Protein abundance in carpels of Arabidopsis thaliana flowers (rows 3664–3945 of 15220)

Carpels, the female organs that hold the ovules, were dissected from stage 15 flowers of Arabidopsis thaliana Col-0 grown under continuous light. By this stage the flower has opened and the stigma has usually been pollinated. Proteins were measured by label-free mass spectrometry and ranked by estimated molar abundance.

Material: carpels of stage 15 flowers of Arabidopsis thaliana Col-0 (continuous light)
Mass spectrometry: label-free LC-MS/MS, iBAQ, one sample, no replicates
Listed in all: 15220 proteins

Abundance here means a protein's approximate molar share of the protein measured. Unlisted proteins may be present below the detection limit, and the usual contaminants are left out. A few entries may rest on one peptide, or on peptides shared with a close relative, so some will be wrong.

At3g43540 (Initiation factor 4F subunit (DUF1350)) [AT3G43540]: 37 ppm; At5g18200 (ADP-glucose phosphorylase) [Q9FK51]: 37 ppm; AT2G40316: 37 ppm; GLYR2 (Glyoxylate/succinic semialdehyde reductase 2, chloroplastic) [F4I907]: 37 ppm; GAD5 (Glutamate decarboxylase 5) [Q9LSH2]: 37 ppm; At5g21950 (Alpha/beta-Hydrolases superfamily protein) [AT5G21950]: 37 ppm; HCF244 (Protein HIGH CHLOROPHYLL FLUORESCENCE PHENOTYPE 244, chloroplastic) [O65502]: 37 ppm; At5g42570 (Endoplasmic reticulum transmembrane protein) [AT5G42570]: 37 ppm; GFA2 (Chaperone protein dnaJ GFA2, mitochondrial) [Q8GWW8]: 37 ppm; AT4G23820: 37 ppm; ALDH2C4 (Aldehyde dehydrogenase family 2 member C4) [Q56YU0]: 37 ppm; G6PD5 (Glucose-6-phosphate 1-dehydrogenase 5, cytoplasmic) [Q9LK23]: 37 ppm; CXE5 (Probable carboxylesterase 5) [Q9FX94]: 37 ppm; 2ODDC23.1 (Homoarginine-6-hydroxylase 2-ODD-C23.1) [Q84MB6]: 37 ppm; At5g64250 (Uncharacterized protein) [AT5G64250]: 37 ppm; FDM1 (Factor of DNA methylation 1) [Q9S9P3]: 37 ppm; ENY (Zinc finger protein ENHYDROUS) [Q9LVQ7]: 37 ppm; At4g38930 (Ubiquitin fusion degradation UFD1 family protein) [AT4G38930]: 37 ppm; LYSA1 (Diaminopimelate decarboxylase 1, chloroplastic) [Q949X7]: 37 ppm; CCR4-2 (Carbon catabolite repressor protein 4 homolog 2) [Q9M2F8]: 37 ppm; CGR3 (Probable pectin methylesterase CGR3) [Q0WPN7]: 37 ppm; At4g28450 (DDB1- and CUL4-associated factor 13) [AT4G28450]: 37 ppm; PPC3-1.2 (Probable protein phosphatase 2C 20) [Q9SIU8]: 37 ppm; PP2AB2 (Serine/threonine protein phosphatase 2A 55 kDa regulatory subunit B beta isoform) [Q39247]: 37 ppm; CLPS3 (Protein CLP1 homolog) [Q9SR06]: 37 ppm; XBCP3 [AT1G09850]: 37 ppm.
RABA5B (Ras-related protein RABA5b) [Q9SRS5]: 37 ppm; At2g37020 (Translin family protein) [AT2G37020]: 37 ppm; LPP3 (Putative lipid phosphate phosphatase 3, chloroplastic) [Q8LFD1]: 37 ppm; TIC21 (Protein TIC 21, chloroplastic) [Q9SHU7]: 37 ppm; At4g10440 (Probable methyltransferase PMT17) [Q9SZX8]: 37 ppm; SEOB (Protein SIEVE ELEMENT OCCLUSION B) [Q9SS87]: 37 ppm; At5g02280 (Trafficking protein particle complex subunit) [AT5G02280]: 37 ppm; RPA2B (Replication protein A 32 kDa subunit B) [Q8LFJ8]: 37 ppm; RFC1 (Replication factor C subunit 1) [Q9C587]: 37 ppm; At1g36050 (Uncharacterized protein At1g36050) [AT1G36050]: 37 ppm; CRK2 (CDPK-related kinase 2) [Q9LJL9]: 37 ppm; At3g15980 (Coatomer subunit beta'-3) [Q8L828]: 37 ppm; BSL1 (Serine/threonine-protein phosphatase BSL1) [Q8L7U5]: 37 ppm; PDLP3 (Plasmodesmata-located protein 3) [O22784]: 36 ppm; At1g02150 (Pentatricopeptide repeat-containing protein At1g02150) [Q8LPS6]: 36 ppm; At4g02655 (Transmembrane protein) [AT4G02655]: 36 ppm; At3g04710 ((thale cress) hypothetical protein) [AT3G04710]: 36 ppm; At5g14430 (Probable methyltransferase PMT9) [Q8VZV7]: 36 ppm; DVR (Divinyl chlorophyllide a 8-vinyl-reductase, chloroplastic) [Q1H537]: 36 ppm; PH1 (Pleckstrin homology domain-containing protein 1) [Q9ST43]: 36 ppm; GET3B (ATPase GET3B) [A1L4Y1]: 36 ppm; DGK7 (Diacylglycerol kinase 7) [F4JQ95]: 36 ppm; GAE1 (UDP-glucuronate 4-epimerase 1) [Q9M0B6]: 36 ppm; CWINV3 (Beta-fructofuranosidase, insoluble isoenzyme CWINV3) [Q67XZ3]: 36 ppm; NUDT19 (Nudix hydrolase 19, chloroplastic) [Q94A82]: 36 ppm; IDN2 (Protein INVOLVED IN DE NOVO 2) [Q8VZ79]: 36 ppm.
ATJ15 (Chaperone protein dnaJ 15) [Q9ZSY2]: 36 ppm; At5g14260 (Uncharacterized protein At5g14260) [AT5G14260]: 36 ppm; RPS16B (Small ribosomal subunit protein uS9y) [Q9M8X9]: 36 ppm; At3g20800 (Cell differentiation protein RCD1 homolog) [AT3G20800]: 36 ppm; PTI11 (PTI1-like tyrosine-protein kinase 1) [Q8H1G6]: 36 ppm; At4g20330 (Transcription initiation factor IIE subunit beta) [AT4G20330]: 36 ppm; BOLA1 (Protein BOLA1, chloroplastic) [Q682I1]: 36 ppm; KCS2 (3-ketoacyl-CoA synthase 2) [Q5XEP9]: 36 ppm; TIF4A-3 (Eukaryotic initiation factor 4A-3) [Q9CAI7]: 36 ppm; At3g59500 (Integral membrane HRF1 family protein) [AT3G59500]: 36 ppm; CYP74A (Allene oxide synthase, chloroplastic) [Q96242]: 36 ppm; At4g03120 (U1 small nuclear ribonucleoprotein C) [Q56XE4]: 36 ppm; At4g25680 (PPPDE domain-containing protein) [AT4G25680]: 36 ppm; COG7 (Conserved oligomeric Golgi complex subunit 7) [Q9FGN0]: 36 ppm; ATJ6 (Chaperone protein dnaJ 6) [Q9FL54]: 36 ppm; At3g06410 (Zinc finger CCCH domain-containing protein 34) [Q9SQU4]: 36 ppm; SNX2A (Sorting nexin 2A) [Q8L5Z7]: 36 ppm; At5g14240 (Uncharacterized protein At5g14240) [AT5G14240]: 36 ppm; At1g43900 (Probable protein phosphatase 2C 11) [Q8VZN9]: 36 ppm; IMP1B (Mitochondrial ATP-independent inner membrane protease subunit 2) [Q84VZ6]: 36 ppm; SH3P1 (SH3 domain-containing protein 1) [Q9C865]: 36 ppm; NF-YC11 [AT3G12480]: 36 ppm; ABCB1 (ABC transporter B family member 1) [Q9ZR72]: 36 ppm; AAE1 (Butanoate--CoA ligase AAE1) [F4HUK6]: 36 ppm; At1g29660 (GDSL esterase/lipase At1g29660) [Q9C7N5]: 36 ppm; PME67 (Probable pectinesterase 67) [Q9LSP1]: 36 ppm.
CRTISO (Prolycopene isomerase, chloroplastic) [Q9M9Y8]: 36 ppm; CML49 (Probable calcium-binding protein CML49) [Q8W4L0]: 36 ppm; AAO (L-ascorbate oxidase) [Q8LPL3]: 36 ppm; SKS2 (Monocopper oxidase-like protein SKS2) [Q9FHN6]: 36 ppm; CYP710A2 (Cytochrome P450 710A2) [O64698]: 36 ppm; VPS11 (Vacuolar protein-sorting-associated protein 11 homolog) [Q9SJ40]: 36 ppm; TOL9 (TOM1-like protein 9) [Q8L860]: 36 ppm; At1g74010 (strictosidine synthase) [AT1G74010]: 36 ppm; BG4 (Probable glucan endo-1,3-beta-glucosidase BG4) [O49352]: 36 ppm; IPK (Isopentenyl phosphate kinase) [Q8H1F7]: 36 ppm; RPA1A (Replication protein A 70 kDa DNA-binding subunit A) [Q9SKI4]: 36 ppm; SEC23A (Protein transport protein SEC23 A) [Q84WV4]: 36 ppm; RH12 (DEAD-box ATP-dependent RNA helicase 12) [Q9M2E0]: 36 ppm; EXO70A1 (Exocyst complex component EXO70A1) [Q9LZD3]: 36 ppm; STY17 (Serine/threonine-protein kinase STY17) [Q8RWL6]: 36 ppm; AGM1 (Arabinogalactan O-methyltransferase 1) [Q9C7F9]: 36 ppm; At3g16850 (Pectin lyase-like superfamily protein) [AT3G16850]: 36 ppm; PES1 (Phytyl ester synthase 1, chloroplastic) [Q9ZVN2]: 36 ppm; At2g35810 (Ureidoglycolate hydrolase) [AT2G35810]: 36 ppm; At1g52370 (Large ribosomal subunit protein uL22c) [AT1G52370]: 36 ppm; RRP4 (Exosome complex component RRP4 homolog) [Q9ZVT7]: 36 ppm; NUP85 (Nuclear pore complex protein NUP85) [Q8RXH2]: 36 ppm; At1g75980 (Single hybrid motif superfamily protein) [AT1G75980]: 36 ppm; TRB3 (Telomere repeat-binding factor 3) [Q9M2X3]: 36 ppm; RS31 (Serine/arginine-rich splicing factor RS31) [P92964]: 36 ppm; TOL3 (TOM1-like protein 3) [Q9LPL6]: 36 ppm.
SPPL1 (Signal peptide peptidase-like 1) [Q93Z32]: 36 ppm; PTAC10 (Protein PLASTID TRANSCRIPTIONALLY ACTIVE 10) [F4JF21]: 36 ppm; CKA3 (Casein kinase II subunit alpha-3) [O64817]: 36 ppm; POLD1 (DNA polymerase delta catalytic subunit) [Q9LVN7]: 36 ppm; RRP46 (Exosome complex exonuclease RRP46 homolog) [Q9LX74]: 36 ppm; GLIP7 (GDSL esterase/lipase 7) [Q8LFJ9]: 36 ppm; At2g30880 (Uncharacterized protein At2g30880) [AT2G30880]: 36 ppm; AAPT1 (Choline/ethanolaminephosphotransferase 1) [O82567]: 36 ppm; At5g52320 (CYP96A4) [AT5G52320]: 35 ppm; TMN4 (Transmembrane 9 superfamily member 4) [Q9FHT4]: 35 ppm; PME68 (Probable pectinesterase 68) [Q8LPF3]: 35 ppm; LDOX (Leucoanthocyanidin dioxygenase) [Q96323]: 35 ppm; At3g01590 (glucose-6-phosphate 1-epimerase) [AT3G01590]: 35 ppm; APRF1 (Protein ANTHESIS POMOTING FACTOR 1) [Q9LYK6]: 35 ppm; At5g22480 (Zinc finger ZPR1-type domain-containing protein) [AT5G22480]: 35 ppm; ABCB25 (ABC transporter B family member 25, mitochondrial) [Q9LVM1]: 35 ppm; At1g73885 (AT-rich interactive domain protein) [AT1G73885]: 35 ppm; NSH3 (Nucleoside hydrolase 3) [Q8RY23]: 35 ppm; OFUT15 (O-fucosyltransferase 15) [F4HYR4]: 35 ppm; CXE8 (Probable carboxylesterase 8) [O64640]: 35 ppm; FHIT (Bifunctional bis(5'-adenosyl)-triphosphatase/adenylylsulfatase FHIT) [F4KEV7]: 35 ppm; PNM1 (Small ribosomal subunit protein mL104 (rPPR9)) [Q9FME4]: 35 ppm; At4g12600 (Ribosomal protein L7Ae/L30e/S12e/Gadd45 family protein) [AT4G12600]: 35 ppm; AT3G56430: 35 ppm; AT3G08600: 35 ppm; At3g05500 (REF/SRPP-like protein At3g05500) [Q9MA63]: 35 ppm.
DOT2 (SART-1 family protein DOT2) [Q9LFE0]: 35 ppm; At5g04710 (aspartyl aminopeptidase) [AT5G04710]: 35 ppm; At2g25482 (Prolamin-like protein (DUF784)) [AT2G25482]: 35 ppm; SMU2 (Suppressor of mec-8 and unc-52 protein homolog 2) [O48713]: 35 ppm; RPL28 (Large ribosomal subunit protein bL28c) [O22795]: 35 ppm; MAEA (Protein MAEA homolog) [Q9M2V9]: 35 ppm; At2g19385 (At2g19385) [AT2G19385]: 35 ppm; DELTA-OAT (Ornithine aminotransferase, mitochondrial) [Q9FNK4]: 35 ppm; At1g21850 (Sks8) [AT1G21850]: 35 ppm; EMB2247 (Valine--tRNA ligase, chloroplastic/mitochondrial 2) [F4KE63]: 35 ppm; At1g69250 (Uncharacterized protein) [AT1G69250]: 35 ppm; At2g32580 (Transmembrane protein, putative (DUF1068)) [AT2G32580]: 35 ppm; At3g61870 (Plant/protein) [AT3G61870]: 35 ppm; FAD7 (sn-2 acyl-lipid omega-3 desaturase (ferredoxin), chloroplastic) [P46310]: 35 ppm; At2g25830 (Probable transcriptional regulatory protein At2g25830) [O82314]: 35 ppm; KOC1 (Protein KINASE OF THE OUTER CHLOROPLAST MEMBRANE 1) [Q8RWX4]: 35 ppm; ILL1 (IAA-amino acid hydrolase ILR1-like 1) [P54969]: 35 ppm; CYP86A8 (Cytochrome P450 86A8) [O80823]: 35 ppm; SUVR2 (Probable inactive histone-lysine N-methyltransferase SUVR2) [Q9FNC7]: 35 ppm; At5g57950 (PDZ domain-containing protein) [AT5G57950]: 35 ppm; At1g17220 (Translation initiation factor IF-2, chloroplastic) [Q9SHI1]: 35 ppm; emb1303 [AT1G56200]: 35 ppm; 4CL3 (4-coumarate--CoA ligase 3) [Q9S777]: 35 ppm; AFPH2 (AFP homolog 2) [Q9SV55]: 35 ppm; At3g09100 (mRNA guanylyltransferase) [AT3G09100]: 35 ppm; At1g68220 (Aerobic coproporphyrinogen-III oxidase (DUF1218)) [AT1G68220]: 35 ppm.
APE1 [AT5G38660]: 35 ppm; AT2G17930: 35 ppm; BIM2 (Transcription factor BIM2) [Q9CAA4]: 35 ppm; AAE17 (Probable acyl-activating enzyme 17, peroxisomal) [F4KBF3]: 35 ppm; At2g30695 (peptidylprolyl isomerase) [AT2G30695]: 35 ppm; GHR1 (LRR receptor-like serine/threonine-protein kinase GHR1) [C0LGQ9]: 35 ppm; UPL3 (E3 ubiquitin-protein ligase UPL3) [Q6WWW4]: 35 ppm; LSM5 (Sm-like protein LSM5) [Q9FKB0]: 35 ppm; At5g22320 (Leucine-rich repeat (LRR) family protein) [AT5G22320]: 35 ppm; GPT1 (Glucose-6-phosphate/phosphate translocator 1, chloroplastic) [Q9M5A9]: 35 ppm; HAL3A (Phosphopantothenoylcysteine decarboxylase) [Q9SWE5]: 35 ppm; At2g27315 (Egg cell-secreted-like protein (DUF1278)) [AT2G27315]: 35 ppm; At5g55125 (Ribosomal protein L31) [AT5G55125]: 35 ppm; At1g52780 (RING-type E3 ubiquitin transferase) [AT1G52780]: 35 ppm; At5g55140 (Large ribosomal subunit protein uL30m) [AT5G55140]: 34 ppm; At1g33490 (E3 ubiquitin-protein ligase) [AT1G33490]: 34 ppm; RER2 (Protein RETICULATA-RELATED 2, chloroplastic) [Q9C9Z3]: 34 ppm; At3g62370 (AT3G62370 protein) [AT3G62370]: 34 ppm; AT3G06670: 34 ppm; PDF1B (Peptide deformylase 1B, chloroplastic/mitochondrial) [Q9FUZ2]: 34 ppm; At1g09160 (Probable protein phosphatase 2C 5) [O80492]: 34 ppm; ASA1 (Anthranilate synthase alpha subunit 1, chloroplastic) [P32068]: 34 ppm; CBSDUF6 (DUF21 domain-containing protein At4g33700) [Q8VZI2]: 34 ppm; At3g47560 (Alpha/beta-Hydrolases superfamily protein) [AT3G47560]: 34 ppm; TRS130 (Trafficking protein particle complex II-specific subunit 130 homolog) [F4K0C4]: 34 ppm; GTS1 (WD repeat-containing protein GTS1) [Q944S2]: 34 ppm.
CML35 (Probable calcium-binding protein CML35) [P30188]: 34 ppm; FHA2 (FHA domain-containing protein FHA2) [Q9SFV2]: 34 ppm; FAHD1 (Oxaloacetate tautomerase FAHD1, mitochondrial) [Q93ZE5]: 34 ppm; BGAL5 (Beta-galactosidase 5) [Q9MAJ7]: 34 ppm; SBT2.5 (Subtilisin-like protease SBT2.5) [O64481]: 34 ppm; RBR1 (Retinoblastoma-related protein 1) [Q9LKZ3]: 34 ppm; At3g06530 (Uncharacterized protein At3g06530) [Q9C8Z4]: 34 ppm; CXE7 (Probable carboxylesterase 7) [Q9ZQ91]: 34 ppm; DGAT2 (Diacylglycerol O-acyltransferase 2) [Q9ASU1]: 34 ppm; LTPG12 (Non-specific lipid transfer protein GPI-anchored 12) [Q9ZVC7]: 34 ppm; At5g15640 (Mitochondrial substrate carrier family protein) [AT5G15640]: 34 ppm; SDH2-2 (Succinate dehydrogenase [ubiquinone] iron-sulfur subunit 2, mitochondrial) [Q8LB02]: 34 ppm; LCR24 (Defensin-like protein 163) [Q8LFM0]: 34 ppm; At3g61260 (Uncharacterized protein At3g61260) [Q9M2D8]: 34 ppm; At1g56415 (Thionin-like protein) [AT1G56415]: 34 ppm; At5g66550 (Maf-like protein) [AT5G66550]: 34 ppm; MIND1 (Septum site-determining protein minD homolog, chloroplastic) [Q9MBA2]: 34 ppm; P4H7 (Probable prolyl 4-hydroxylase 7) [Q8L970]: 34 ppm; At1g63810 (Nucleolar protein) [AT1G63810]: 34 ppm; ALDH3I1 (Aldehyde dehydrogenase family 3 member I1, chloroplastic) [Q8W033]: 34 ppm; PPD1 (PsbP domain-containing protein 1, chloroplastic) [O23403]: 34 ppm; MSL10 (Mechanosensitive ion channel protein 10) [Q9LYG9]: 34 ppm; LSM6A (Sm-like protein LSM6A) [Q9M1Z3]: 34 ppm; rpoC2 (DNA-directed RNA polymerase subunit beta'') [P56764]: 34 ppm; MOS2 (Protein MOS2) [Q9C801]: 34 ppm; REC2 (Protein REDUCED CHLOROPLAST COVERAGE 2) [F4JKH6]: 34 ppm.
LUG (Transcriptional corepressor LEUNIG) [Q9FUY2]: 34 ppm; At2g01600 (Putative clathrin assembly protein At2g01600) [Q8LBH2]: 34 ppm; NAC052 (NAC domain containing protein 52) [Q9SQY0]: 34 ppm; At4g00755 (F-box protein At4g00755) [Q8LG03]: 34 ppm; At5g42567 (Inhibitor/lipid-transfer protein/seed storage 2S albumin superfamily protein (DUF784)) [AT5G42567]: 34 ppm; UBP3 (Ubiquitin carboxyl-terminal hydrolase 3) [O24454]: 34 ppm; CYP97A3 (Protein LUTEIN DEFICIENT 5, chloroplastic) [Q93VK5]: 34 ppm; At3g48460 (GDSL esterase/lipase At3g48460) [Q9STM6]: 34 ppm; COG8 (Conserved oligomeric Golgi complex subunit 8) [Q84K25]: 34 ppm; AKR4C11 (Aldo-keto reductase family 4 member C11) [Q9M338]: 34 ppm; ATP23 (Mitochondrial inner membrane protease ATP23) [Q9SRP6]: 34 ppm; At4g29240 (Cell wall hydroxyproline-rich glycoprotein) [AT4G29240]: 34 ppm; At1g06070 (BZIP domain-containing protein) [AT1G06070]: 34 ppm; AAAS (Aladin) [Q8GWR1]: 34 ppm; PIP (Proline iminopeptidase) [P93732]: 34 ppm; At1g28710 (F1K23.9) [AT1G28710]: 34 ppm; ABCG32 (ABC transporter G family member 32) [O81016]: 34 ppm; G6PD1 (Glucose-6-phosphate 1-dehydrogenase 1, chloroplastic) [Q43727]: 34 ppm; FSD1 (Superoxide dismutase [Fe] 1, chloroplastic) [P21276]: 34 ppm; At1g53645 (Uncharacterized protein At1g53645) [AT1G53645]: 34 ppm; URH1 (Uridine nucleosidase 1) [Q9SJM7]: 34 ppm; PYRB (Aspartate carbamoyltransferase, chloroplastic) [P49077]: 34 ppm; E1-BETA-2 (Pyruvate dehydrogenase E1 component subunit beta-3, chloroplastic) [O64688]: 34 ppm; At4g32940 (Vacuolar-processing enzyme gamma-isozyme) [Q39119]: 34 ppm; At2g15270 (PRKR-interacting protein 1) [AT2G15270]: 34 ppm; LPCAT1 (Lysophospholipid acyltransferase 1) [F4IDU4]: 34 ppm.
RABG3E (Ras-related protein RABG3e) [Q9XI98]: 34 ppm; MYH (Adenine DNA glycosylase) [F4JRF4]: 34 ppm; AT5G42000: 34 ppm; APK1 (Adenylyl-sulfate kinase 1, chloroplastic) [Q43295]: 34 ppm; ACCT1 (Acetyl-CoA acetyltransferase 1) [Q9FIK7]: 34 ppm; At4g18465 (Probable pre-mRNA-splicing factor ATP-dependent RNA helicase DEAH9) [F4JRJ6]: 34 ppm; NRPD4 (DNA-directed RNA polymerases IV and V subunit 4) [Q6DBA5]: 34 ppm; At5g09300 (2-oxoisovalerate dehydrogenase subunit alpha 2, mitochondrial) [Q84JL2]: 34 ppm; UROS (Uroporphyrinogen-III synthase, chloroplastic) [O48721]: 34 ppm; COG6 (Conserved oligomeric Golgi complex subunit 6) [Q6NMI3]: 33 ppm; P4H3 (Probable prolyl 4-hydroxylase 3) [Q9LN20]: 33 ppm; ECT4 (YTH domain-containing protein ECT4) [A0A1P8AS03]: 33 ppm; At1g07840 (AT1G07840 protein) [AT1G07840]: 33 ppm; At5g16730 (WEB family protein At5g16730, chloroplastic) [Q9LFE4]: 33 ppm; WPP1 (WPP domain-containing protein 1) [Q9FMH6]: 33 ppm; At2g36930 (Expressed protein) [AT2G36930]: 33 ppm; At1g77550 (At1g77550) [AT1G77550]: 33 ppm; At1g31450 (Aspartyl protease family protein) [AT1G31450]: 33 ppm; At5g48335 (At5g48335) [AT5G48335]: 33 ppm; JMJ14 (Lysine-specific demethylase JMJ14) [Q8GUI6]: 33 ppm; At3g17300 ((thale cress) hypothetical protein) [AT3G17300]: 33 ppm; At1g06500 (AT1G06500 protein) [AT1G06500]: 33 ppm; RBP47B (Polyadenylate-binding protein RBP47B) [Q0WW84]: 33 ppm; RDL2 (Probable cysteine protease RDL2) [Q9LT77]: 33 ppm; At4g18810 (NAD(P)-binding Rossmann-fold superfamily protein) [AT4G18810]: 33 ppm; TIC20-II (Protein TIC 20-II, chloroplastic) [O82251]: 33 ppm.
At3g15590 (Pentatricopeptide repeat-containing protein At3g15590, mitochondrial) [Q9LRP6]: 33 ppm; CYP71B26 (Cytochrome P450 71B26) [Q9LTL0]: 33 ppm; YIP4B (Protein YIP4b) [Q93VH1]: 33 ppm; At1g22280 (Probable protein phosphatase 2C 9) [Q9LME4]: 33 ppm; LCR5 (Defensin-like protein 149) [Q8S8H3]: 33 ppm; At1g23280 (Protein MAK16 homolog) [AT1G23280]: 33 ppm; At2g42690 (Phospholipase A1-IIdelta) [Q9SJI7]: 33 ppm; BCA4 (Beta carbonic anhydrase 4) [Q94CE4]: 33 ppm; PDS5E (Sister chromatid cohesion protein PDS5 homolog E) [Q9S9P0]: 33 ppm; CRWN3 (Protein CROWDED NUCLEI 3) [Q9CA42]: 33 ppm; At5g59390 (XH/XS domain-containing protein) [AT5G59390]: 33 ppm; At1g12830 (F13K23.8 protein) [AT1G12830]: 33 ppm; ERF1-3 (Eukaryotic peptide chain release factor subunit 1-3) [P35614]: 33 ppm; BCA1 (Beta carbonic anhydrase 1, chloroplastic) [P27140]: 33 ppm; At1g20370 (F14O10.3 protein) [AT1G20370]: 33 ppm; TMN6 (Transmembrane 9 superfamily member 6) [Q9C720]: 33 ppm; At4g00750 (Probable methyltransferase PMT15) [Q9ZPH9]: 33 ppm; NFYB1 (Nuclear transcription factor Y subunit B-1) [Q9SLG0]: 33 ppm; BXL5 (Probable beta-D-xylosidase 5) [Q9LJN4]: 33 ppm; NIP1-2 (Aquaporin NIP1-2) [Q8LFP7]: 33 ppm; At2g38580 (Mitochondrial ATP synthase D chain-related protein) [AT2G38580]: 33 ppm; At1g21065 (Uncharacterized protein At1g21065) [AT1G21065]: 33 ppm.